**UDP-hexose**

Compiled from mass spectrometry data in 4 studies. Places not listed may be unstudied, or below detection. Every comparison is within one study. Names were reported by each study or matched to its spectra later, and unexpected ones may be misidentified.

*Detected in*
- OVCAR-8 cells (Homo sapiens) [1 study]
- 786-O cells (Homo sapiens) [1 study]
- CD8-positive T cells (Mus musculus) [1 study]
- bone marrow-derived macrophages (Mus musculus) [1 study]
- whole plant (Spirodela polyrhiza) [1 study]